Carboxyethyl-GABA

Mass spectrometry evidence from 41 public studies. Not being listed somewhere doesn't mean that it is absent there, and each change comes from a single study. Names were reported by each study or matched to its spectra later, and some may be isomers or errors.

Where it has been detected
• blood plasma (Homo sapiens); 8 studies
• blood serum (Mus musculus); 5 studies
• blood serum (Homo sapiens); 4 studies
• liver (Mus musculus); 3 studies
• urine (Homo sapiens); 2 studies
• brain (Mus musculus); 2 studies
• leaf (Amaranthus caudatus); 1 study
• leaf (Amaranthus cruentus); 1 study
• leaf (Amaranthus hypochondriacus); 1 study
• feces (Felis catus); 1 study
• Ramos cells (Homo sapiens); 1 study
• breast milk (Homo sapiens); 1 study
• patient-derived xenograft tumor (Homo sapiens with Mus musculus); 1 study
• breast tumor (Homo sapiens); 1 study
• meconium (Homo sapiens); 1 study
• leukocytes (Homo sapiens); 1 study
• feces (Homo sapiens); 1 study
• MCF-7 cells (Homo sapiens); 1 study
• MDA-MB-231 cells (Homo sapiens); 1 study
• glioblastoma xenograft (Homo sapiens with Mus musculus); 1 study
• lung (Mus musculus); 1 study
• blood plasma (Mus musculus); 1 study
• skeletal muscle (Mus musculus); 1 study
• visceral white adipose tissue (Mus musculus); 1 study
• embryonic stem cells (Mus musculus); 1 study
• fetal serum (Mus musculus); 1 study
• cecal contents (Mus musculus); 1 study
• cerebral cortex (Mus musculus); 1 study
• embryonic fibroblasts (Mus musculus); 1 study
• striatum (Mus musculus); 1 study
• heart (Mus musculus); 1 study
• quadriceps muscle (Mus musculus); 1 study
• feces (Mus musculus); 1 study
• cecal content (Rattus norvegicus); 1 study
• blood serum (Rattus norvegicus); 1 study
• blood serum (Sus scrofa); 1 study
• heart (Sus scrofa); 1 study

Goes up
• EDTA blood plasma of adults; transplant recipients at acute GvHD onset vs healthy sibling donors: 1.6-fold (n=12)
• venous blood serum of healthy adult men; after maximal exercise vs at rest, sprinters: 1.9-fold (n=8)
• hearts of 15-week-old male FVB mice; ErbB2 knock-in plus ERRα knockout vs wild type: 2.2-fold (n=8)
• hearts of 15-week-old male FVB mice; ErbB2 knock-in plus ERRα knockout vs ErbB2 knock-in alone: 1.5-fold (n=8)
• leaves of 2-month-old greenhouse-grown Amaranthus cruentus plants; cultivar Hopi Red Dye vs Golden Giant: 2.1-fold (n=3)

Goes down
• immortalized mouse embryonic fibroblasts (Pkm2 floxed, Cre-ER); Pkm2 knockout (4-hydroxytamoxifen-induced Cre-ER) vs wild type: 1.6-fold (n=4)